## Tricarballylic acid

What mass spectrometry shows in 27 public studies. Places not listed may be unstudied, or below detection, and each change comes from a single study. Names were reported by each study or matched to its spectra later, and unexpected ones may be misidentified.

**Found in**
- blood serum (Mus musculus) [7 studies]
- urine (Homo sapiens) [4 studies]
- feces (Homo sapiens) [4 studies]
- liver (Mus musculus) [3 studies]
- cecal contents (Mus musculus) [2 studies]
- blood plasma (Mus musculus) [2 studies]
- rumen fluid (Bos taurus) [1 study]
- milk (Bos taurus) [1 study]
- feces (Felis catus) [1 study]
- blood plasma (Homo sapiens) [1 study]
- gastrocnemius muscle (Mus musculus) [1 study]
- placenta (Mus musculus) [1 study]
- fetal serum (Mus musculus) [1 study]
- heart (Mus musculus) [1 study]
- feces (Mus musculus) [1 study]
- cecal content (Rattus norvegicus) [1 study]
- blood serum (Sus scrofa) [1 study]
- supragingival dental plaque (microbial community with Homo sapiens) [1 study]

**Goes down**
- antibiotic treatment vs untreated [feces of female C57BL/6J mice]: 1.7× (n=8)
- ErbB2 knock-in plus ERRα knockout vs wild type [hearts of 15-week-old male FVB mice]: 1.6× (n=8)
- ErbB2 knock-in plus ERRα knockout vs ErbB2 knock-in alone [hearts of 15-week-old male FVB mice]: 2× (n=8)